# Fecal metabolites of female C57BL/6J mice seven days after oral live versus heat-inactivated Chlamydia muridarum

Female C57BL/6J mice received the same dose of Chlamydia muridarum elementary bodies by intragastric gavage, either live or heat-killed at 56 °C. Live organisms can replicate and colonize the gut and are reported to give stronger protective immunity than inactivated ones. Feces from both groups were collected one week later and profiled by untargeted negative-mode LC-MS/MS.

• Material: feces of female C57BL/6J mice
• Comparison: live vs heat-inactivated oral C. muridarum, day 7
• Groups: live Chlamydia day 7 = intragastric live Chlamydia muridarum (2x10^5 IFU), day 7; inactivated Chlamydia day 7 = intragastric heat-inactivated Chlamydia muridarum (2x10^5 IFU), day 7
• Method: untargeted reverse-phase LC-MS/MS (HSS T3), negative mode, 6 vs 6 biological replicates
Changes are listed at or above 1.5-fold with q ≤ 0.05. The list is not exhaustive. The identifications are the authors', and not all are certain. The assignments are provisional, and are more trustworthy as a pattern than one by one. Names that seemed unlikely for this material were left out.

Of 82 compounds tested, 13 were higher and 13 lower in “live Chlamydia day 7” than in “inactivated Chlamydia day 7”.

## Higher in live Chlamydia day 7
molecule,factor,q
Genistein,20×,5e-06
Glucaric acid,4.7×,8e-05
UMP,4.6×,0.003
Ala-Leu,4.6×,8e-05
Citrulline,3.8×,0.001
p-Cresol sulfate,3×,0.01
Glycitein,2.7×,0.01
Protocatechuic acid,2.5×,0.02
Thr-Phe,2.4×,0.0002
LPE 18:2,2.4×,0.003
N-Acetylornithine,2.1×,0.01
Gluconic acid,2×,0.005
Pentadecanoic acid,1.9×,0.01

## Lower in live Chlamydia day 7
name,factor,q
Phenylacetylglycine,64×,0.0001
Deoxyguanosine,34×,0.01
"9,10-DiHOME",7.3×,0.03
Palmitoleic acid,5.7×,0.01
Tryptophan,4.9×,0.0001
FA 22:4,3.1×,0.03
Succinic acid,2.6×,0.05
Ala-Pro,2.6×,0.01
2-Oxoglutaric acid,2.5×,0.02
3-Methyl-2-oxovaleric acid,2.3×,0.03
Phenylpyruvic acid,1.9×,0.02
N-Acetylglutamic acid,1.8×,0.004
N-Acetylaspartic acid,1.6×,0.01

The soy isoflavone genistein shows the largest rise in mice given live organisms, with glycitein and p-cresol sulfate also higher. Phenylacetylglycine and deoxyguanosine are far lower than in mice given heat-killed bacteria. Housing is not described, so cage effects on the fecal metabolome cannot be ruled out.